# PE P-18:1_16:0

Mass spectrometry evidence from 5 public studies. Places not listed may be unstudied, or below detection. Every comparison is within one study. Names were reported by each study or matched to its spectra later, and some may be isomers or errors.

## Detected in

- iPSC-derived brain organoids (Homo sapiens) — 1 study
- brain (Mus musculus) — 1 study
- liver (Mus musculus) — 1 study
- skeletal muscle satellite cells (Ovis aries) — 1 study
- blubber (Tursiops truncatus) — 1 study

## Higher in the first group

- insulin adipogenic induction vs uninduced, in cultured skeletal muscle satellite cells isolated from longissimus dorsi of 1-day-old Hu sheep: 3.1-fold (n=6)